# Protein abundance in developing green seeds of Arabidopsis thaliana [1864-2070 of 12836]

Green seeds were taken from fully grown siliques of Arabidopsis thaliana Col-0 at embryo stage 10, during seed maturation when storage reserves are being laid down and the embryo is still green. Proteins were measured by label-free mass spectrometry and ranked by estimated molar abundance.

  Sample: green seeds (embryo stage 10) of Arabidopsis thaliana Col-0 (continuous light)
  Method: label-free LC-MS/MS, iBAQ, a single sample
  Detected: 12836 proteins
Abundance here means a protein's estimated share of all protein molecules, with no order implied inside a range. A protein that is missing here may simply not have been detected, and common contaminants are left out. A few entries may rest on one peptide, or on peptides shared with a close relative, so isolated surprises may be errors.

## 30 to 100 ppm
Gene,Description
ABA2,Xanthoxin dehydrogenase
AGD9,Probable ADP-ribosylation factor GTPase-activating protein AGD9
AIG2B,Protein AIG2 B
AMC9,Metacaspase-9
AMI1,Amidase 1
AP1M2,AP-1 complex subunit mu-2
ARA1,L-arabinokinase
ARF3,ADP-ribosylation factor 3
At1g01800,NAD(P)-binding Rossmann-fold superfamily protein
At1g16210,Coiled-coil domain-containing protein
AT1G19140,
At1g20970,Calponin-like domain protein
At1g22200,Endoplasmic reticulum vesicle transporter protein
At1g27090,(thale cress) hypothetical protein
At1g52600,Signal peptidase complex catalytic subunit SEC11
At1g54780,"UPF0603 protein At1g54780, chloroplastic"
AT1G74910,
At2g01190,AT2G01190 protein
At2g15010,Probable thionin-2.3
At2g18770,Signal recognition particle receptor subunit beta
At2g21620,(thale cress) hypothetical protein
At2g24440,(thale cress) hypothetical protein
At2g28680,Cupin type-1 domain-containing protein
At2g35040,MGS-like domain-containing protein
At2g36835,(thale cress) hypothetical protein
At2g39080,Uncharacterized protein At2g39080
At3g03330,AT3g03330/T21P5_25
At3g03590,DM2 domain-containing protein
At3g04780,PITH domain-containing protein At3g04780
AT3G05000,
At3g05260,Glucose and ribitol dehydrogenase homolog 2
At3g13560,"Glucan endo-1,3-beta-glucosidase 4"
At3g14920,Peptide N-acetyl-beta-D-glucosaminyl asparaginase amidase A N-terminal domain-containing protein
At3g17770,At3g17770
At3g19000,2-oxoglutarate (2OG) and Fe(II)-dependent oxygenase superfamily protein
At3g21400,"Dynein beta chain, ciliary protein"
At3g26450,"Major latex protein, putative"
At3g30841,Metalloenzyme domain-containing protein
AT3G47800,
At3g58140,"Phenylalanine--tRNA ligase, chloroplastic/mitochondrial"
At4g00585,Transmembrane protein
At4g12340,AT4g12340/T4C9_180
At4g15630,CASP-like protein 1E1
AT4G17720,
At4g17790,Uncharacterized protein At4g17790
At4g33360,Uncharacterized protein At4g33360
At4g36610,(thale cress) hypothetical protein
At4g36750,Probable NAD(P)H dehydrogenase (quinone) FQR1-like 2
At5g05965,Uncharacterized protein
At5g07340,Calnexin homolog 2
At5g08460,GDSL esterase/lipase At5g08460
At5g09480,Uncharacterized protein
At5g11900,Translation machinery-associated protein 22
At5g16400,"Thioredoxin F2, chloroplastic"
AT5G16550,
At5g20660,Zn-dependent exopeptidases superfamily protein
At5g24490,30S ribosomal protein
At5g24710,Uncharacterized protein At5g24710
At5g36230,ARM repeat superfamily protein
AT5G38180,
At5g42235,Defensin-like protein 116
At5g45160,Protein ROOT HAIR DEFECTIVE 3 homolog 2
At5g54750,Trafficking protein particle complex subunit
AT5G59613,
At5g63180,Probable pectate lyase 22
At5g66420,AT5g66420/K1F13_7
ATOZI1,
ATPC1,"ATP synthase gamma chain 1, chloroplastic"
ATS3B,Embryo-specific protein ATS3B
BCAT6,Branched-chain-amino-acid aminotransferase 6
BGAL4,Beta-galactosidase 4
BGLU19,Beta-glucosidase 19
BGLU29,Beta-glucosidase 29
BIA1,BAHD acyltransferase BIA1
BOU,Mitochondrial carnitine/acylcarnitine carrier-like protein
BRO1,Vacuolar-sorting protein BRO1
CAT3,Catalase-3
CCT5,T-complex protein 1 subunit epsilon
CER2,Protein ECERIFERUM 2
CGS1,"Cystathionine gamma-synthase 1, chloroplastic"
CHC1,Clathrin heavy chain 1
CIB22,NADH dehydrogenase [ubiquinone] 1 beta subcomplex subunit 9
CLPB3,"Chaperone protein ClpB3, chloroplastic"
clpP1,Chloroplastic ATP-dependent Clp protease proteolytic subunit 1
COV1,Protein CONTINUOUS VASCULAR RING 1
CPK31,Calcium-dependent protein kinase 31
CPN60B3,"Chaperonin 60 subunit beta 3, chloroplastic"
CTL1,Chitinase-like protein 1
CUT1,3-ketoacyl-CoA synthase 6
CYP18-1,Peptidyl-prolyl cis-trans isomerase CYP18-1
CYP38,"Peptidyl-prolyl cis-trans isomerase CYP38, chloroplastic"
CYP84A1,Cytochrome P450 84A1
DHAR3,"Glutathione S-transferase DHAR3, chloroplastic"
DPBF2,ABSCISIC ACID-INSENSITIVE 5-like protein 1
DPBF3,ABSCISIC ACID-INSENSITIVE 5-like protein 2
DPE1,"4-alpha-glucanotransferase DPE1, chloroplastic/amyloplastic"
DRP1C,Phragmoplastin DRP1C
DRT102,DNA damage-repair/toleration protein DRT102
DSP4,"Phosphoglucan phosphatase DSP4, chloroplastic"
ECI2,"Enoyl-CoA delta isomerase 2, peroxisomal"
ETFA,"Electron transfer flavoprotein subunit alpha, mitochondrial"
FAHD1,"Oxaloacetate tautomerase FAHD1, mitochondrial"
FLXL1,Protein FLX-like 1
FUM1,"Fumarate hydratase 1, mitochondrial"
GH3.15,Indole-3-acetic acid-amido synthetase GH3.15
GRF7,14-3-3-like protein GF14 nu
GRXS12,"Monothiol glutaredoxin-S12, chloroplastic"
GSTF5,Glutathione S-transferase F5
HCF136,"Photosystem II stability/assembly factor HCF136, chloroplastic"
HISN1A,"ATP phosphoribosyltransferase 1, chloroplastic"
HLB1,Protein HLB1
HMGB5,High mobility group B protein 5
HON5,
HSP90-6,"Heat shock protein 90-6, mitochondrial"
IMDH3,"3-isopropylmalate dehydrogenase 3, chloroplastic"
IPMS1,"2-isopropylmalate synthase 1, chloroplastic"
ISPF,"2-C-methyl-D-erythritol 2,4-cyclodiphosphate synthase, chloroplastic"
KDSB,"3-deoxy-manno-octulosonate cytidylyltransferase, mitochondrial"
LACS2,Long chain acyl-CoA synthetase 2
LFNR2,"Ferredoxin--NADP reductase, leaf isozyme 2, chloroplastic"
LRX5,Leucine-rich repeat extensin-like protein 5
LSM3B,Sm-like protein LSM3B
LSM4,Sm-like protein LSM4
MAP2B,Methionine aminopeptidase 2B
MOS11,Protein MODIFIER OF SNC1 11
MPC4,Mitochondrial pyruvate carrier 4
MRF3,MA3 DOMAIN-CONTAINING TRANSLATION REGULATORY FACTOR 3
MSI1,Histone-binding protein MSI1
MTK,Methylthioribose kinase
NAA10,N-terminal acetyltransferase A complex catalytic subunit NAA10
NAD-ME2,"NAD-dependent malic enzyme 2, mitochondrial"
NAGLU,Alpha-N-acetylglucosaminidase
NAP1;3,Nucleosome assembly protein 1;3
NPC4,Non-specific phospholipase C4
NPF5.1,Protein NRT1/ PTR FAMILY 5.1
NRPB3,"DNA-directed RNA polymerases II, IV and V subunit 3"
OBAP2C,Oil body-associated protein 2C
OSCA3.1,Hyperosmolality-gated Ca2+ permeable channel 3.1
P4H3,Probable prolyl 4-hydroxylase 3
P4H9,Probable prolyl 4-hydroxylase 9
PAE2,Proteasome subunit alpha type-5-B
PAP2,"Probable plastid-lipid-associated protein 2, chloroplastic"
PAP20,Probable purple acid phosphatase 20
PAT,Bifunctional aspartate aminotransferase and glutamate/aspartate-prephenate aminotransferase
PBD1,Proteasome subunit beta type-2-A
PCK1,Phosphoenolpyruvate carboxykinase (ATP) 1
PER31,Peroxidase 31
PEX22,Peroxisome biogenesis protein 22
PFK3,ATP-dependent 6-phosphofructokinase 3
PLC2,Phosphoinositide phospholipase C 2
PME3,Pectinesterase/pectinesterase inhibitor 3
PPD4,"PsbP domain-containing protein 4, chloroplastic"
PPOX1,"Protoporphyrinogen oxidase 1, chloroplastic"
PPOX2,"Protoporphyrinogen oxidase 2, chloroplastic/mitochondrial"
PRA1B1,PRA1 family protein B1
PRP39-1,Pre-mRNA-processing factor 39-1
PSAT2,"Phosphoserine aminotransferase 2, chloroplastic"
PSBR,"Photosystem II 10 kDa polypeptide, chloroplastic"
PTAC12,"Protein PLASTID TRANSCRIPTIONALLY ACTIVE 12, chloroplastic"
PTEN2A,"Phosphatidylinositol 3,4,5-trisphosphate 3-phosphatase and protein-tyrosine-phosphatase PTEN2A"
PUR5,"Phosphoribosylformylglycinamidine cyclo-ligase, chloroplastic"
QRT3,Polygalacturonase QRT3
RABA1C,Ras-related protein RABA1c
RABB1B,Ras-related protein RABB1b
RANGAP1,RAN GTPase-activating protein 1
RD19D,Probable cysteine protease RD19D
RGGC,RGG repeats nuclear RNA binding protein C
RGLG1,E3 ubiquitin-protein ligase RGLG1
RHD3,Protein ROOT HAIR DEFECTIVE 3
RICE1,Protein RISC-INTERACTING CLEARING 3'-5' EXORIBONUCLEASE 1
RIN1,RuvB-like protein 1
RNU1,U1 small nuclear ribonucleoprotein 70 kDa
RPL13,Large ribosomal subunit protein uL13c
RPL15,Large ribosomal subunit protein uL15c
RPL24,Large ribosomal subunit protein uL24c
RPN7,26S proteasome non-ATPase regulatory subunit 6 homolog
RPP1A,Large ribosomal subunit protein P1w
SAP130A,
SCPL42,Serine carboxypeptidase-like 42
SCPL5,Serine carboxypeptidase-like 5
SCRL10,Defensin-like protein 242
SDT,Spermidine sinapoyl-CoA acyltransferase
SEC24B,Protein transport protein SEC24 B
SGT1B,Protein SGT1 homolog B
SHM2,"Serine hydroxymethyltransferase 2, mitochondrial"
SMB,
SNX2A,Sorting nexin 2A
SR34A,Serine/arginine-rich splicing factor SR34A
SS3,"Starch synthase 3, chloroplastic/amyloplastic"
SSL2,Protein STRICTOSIDINE SYNTHASE-LIKE 2
SSL5,Protein STRICTOSIDINE SYNTHASE-LIKE 5
THF1,"Protein THYLAKOID FORMATION 1, chloroplastic"
TIC22,"Protein TIC 22, chloroplastic"
TIM13,Mitochondrial import inner membrane translocase subunit TIM13
TMN10,Transmembrane 9 superfamily member 10
TOC34,"Translocase of chloroplast 34, chloroplastic"
TOL2,TOM1-like protein 2
TPLATE,Protein TPLATE
TTM1,Inorganic pyrophosphatase TTM1
U2AF65A,Splicing factor U2af large subunit A
UCH3,Ubiquitin carboxyl-terminal hydrolase 3
UGT74D1,UDP-glycosyltransferase 74D1
UREG,Urease accessory protein G
USP,UDP-sugar pyrophosphorylase
VHA-a3,V-type proton ATPase subunit a3
XERO2,Dehydrin Xero 2
YMF19,ATP synthase protein YMF19